# DG 18:0_18:3

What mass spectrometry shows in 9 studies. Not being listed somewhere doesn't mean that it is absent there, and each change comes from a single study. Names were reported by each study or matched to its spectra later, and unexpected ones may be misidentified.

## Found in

• root (Arabidopsis thaliana): 2 studies
• shoot (Arabidopsis thaliana): 2 studies
• leaf (Arachis hypogaea): 1 study
• milk (Bos taurus): 1 study
• milk (Mus musculus): 1 study
• leaf (Nicotiana tabacum): 1 study
• berry (Vitis vinifera): 1 study
• leaf (Zea mays): 1 study
• fermented mung bean sour liquid (microbial community with Vigna radiata): 1 study